## Flavonol glycosides in leaves of soybean landrace Peking and cultivar Enrei

Peking is a primitive soybean (Glycine max) landrace that resists several pests, including the common cutworm (Spodoptera litura), a leaf-feeding caterpillar. Enrei is a Japanese cultivar that serves as the background of a set of lines carrying Peking chromosome segments. The central leaflet of the first trifoliate leaf was taken at the V3 stage, extracted in 80% methanol and analysed by reversed-phase LC-MS. Only a panel of flavonol glycosides, which were purified from Peking leaves and identified by NMR, was quantified.

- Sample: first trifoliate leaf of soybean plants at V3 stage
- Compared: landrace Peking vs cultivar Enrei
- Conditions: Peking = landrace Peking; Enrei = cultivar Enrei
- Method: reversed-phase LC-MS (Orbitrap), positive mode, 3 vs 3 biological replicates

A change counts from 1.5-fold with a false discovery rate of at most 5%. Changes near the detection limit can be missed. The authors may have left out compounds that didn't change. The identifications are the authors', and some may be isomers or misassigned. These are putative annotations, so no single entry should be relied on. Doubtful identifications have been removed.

Of 5 compounds compared, 5 were higher and none lower in “Peking” than in “Enrei”.

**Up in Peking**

| compound | factor | consistent replicates | q |
| --- | --- | --- | --- |
| Narcissin | 340x | 3/3 | 6e-06 |
| Isorhamnetin 3-robinobioside | 280x | 3/3 | 6e-06 |
| Kaempferol 3-glucosyl-(1->6)-galactoside | 5.2x | 3/3 | 0.02 |
| Kaempferol 3-O-rutinoside | 3.7x | 3/3 | 0.003 |
| Biorobin | 3.5x | 3/3 | 0.003 |

All of these compounds are kaempferol or isorhamnetin 3-O-glycosides carrying rutinose, robinobiose or glucosyl-galactose disaccharides. The two isorhamnetin glycosides, narcissin and isorhamnetin 3-robinobioside, differ far more between the two varieties than the kaempferol glycosides do. The panel was chosen because these compounds distinguished Peking in an earlier untargeted screen, so it is not an unbiased survey of leaf metabolites.